**DG 16:0_22:6**

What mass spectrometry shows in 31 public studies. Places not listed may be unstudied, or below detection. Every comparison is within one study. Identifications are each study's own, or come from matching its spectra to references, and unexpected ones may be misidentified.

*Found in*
- liver (Mus musculus)  7 studies
- blood plasma (Homo sapiens)  3 studies
- coelomic fluid (Azumapecten farreri)  1 study
- kidney marrow (Danio rerio)  1 study
- cultured cells (Emiliania huxleyi)  1 study
- cultured cells (Emiliania huxleyi with Emiliania huxleyi virus)  1 study
- gingiva (Homo sapiens)  1 study
- cerebral cortex (Homo sapiens)  1 study
- gastrocnemius muscle (Mus musculus)  1 study
- blood serum (Mus musculus)  1 study
- EO771 cells (Mus musculus)  1 study
- heart (Mus musculus)  1 study
- skin wound (Mus musculus)  1 study
- skin (Mus musculus)  1 study
- colon (Mus musculus)  1 study
- hepatocytes (Mus musculus)  1 study
- brain (Mus musculus)  1 study
- epididymal white adipose tissue (Mus musculus)  1 study
- skeletal muscle (Mus musculus)  1 study
- visceral white adipose tissue (Mus musculus)  1 study
- embryonic stem cells (Mus musculus)  1 study
- kidney (Mus musculus)  1 study
- cerebral cortex (Mus musculus)  1 study
- alveolar macrophages (Mus musculus)  1 study
- left ventricle (Papio anubis)  1 study
- liver (Sus scrofa)  1 study
- blubber (Tursiops truncatus)  1 study

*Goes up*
- DSS-induced colitis vs untreated [blood serum of male C57BL/6J mice]: 16× (n=6)

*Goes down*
- palmitoleic acid (5 µM, 2 days) vs DMSO [mouse EO771 breast cancer cells]: 2.5× (n=3)
- ischemia-reperfusion injury (45 days) vs uninjured, aged mice [kidneys of male C57BL/6J mice]: 2.2× (n=3)
- high-fat diet vs standard diet, wild type [skeletal muscle of adult male C57BL/6J mice]: 1.8× (n=5)
- high-fat diet vs standard diet, NQO1 transgenic [skeletal muscle of adult male C57BL/6J mice]: 1.9× (n=5)